Nutrient depletion from fetal bovine serum medium by Candida albicans, Staphylococcus aureus and mixed biofilms

Biofilms of Candida albicans SC5314, Staphylococcus aureus Newman, or both together were grown for 24 hours in 50% fetal bovine serum. Their spent media were compared with the same medium incubated without microbes. All samples were extracted, silylated and analysed by GC-Orbitrap mass spectrometry, so that falls relative to the uninoculated medium indicate uptake by the biofilm.

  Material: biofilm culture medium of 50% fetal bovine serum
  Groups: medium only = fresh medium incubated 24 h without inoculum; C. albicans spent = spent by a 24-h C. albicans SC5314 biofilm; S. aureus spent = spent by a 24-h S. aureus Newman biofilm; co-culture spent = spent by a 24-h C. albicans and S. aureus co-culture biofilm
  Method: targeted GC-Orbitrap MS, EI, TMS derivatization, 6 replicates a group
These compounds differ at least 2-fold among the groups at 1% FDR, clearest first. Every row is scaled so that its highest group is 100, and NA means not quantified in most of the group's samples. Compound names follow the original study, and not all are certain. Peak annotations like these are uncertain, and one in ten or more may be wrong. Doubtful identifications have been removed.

  Fructose	medium only = 100, C. albicans spent = <1, S. aureus spent = <1, co-culture spent = <1
  Isoleucine	medium only = 100, C. albicans spent = 35, S. aureus spent = 6, co-culture spent = 14
  Glutamic acid	medium only = 100, C. albicans spent = 21, S. aureus spent = 42, co-culture spent = 7
  Serine	medium only = 100, C. albicans spent = 23, S. aureus spent = 15, co-culture spent = 9
  Aspartic acid	medium only = 100, C. albicans spent = 44, S. aureus spent = 52, co-culture spent = 13

Fructose is almost entirely gone from all three spent media, consistent with rapid sugar use by both organisms. Serine, glutamate and aspartate fall most in the mixed culture. Isoleucine is lowest after S. aureus growth alone. The six replicates per condition are technical repeats.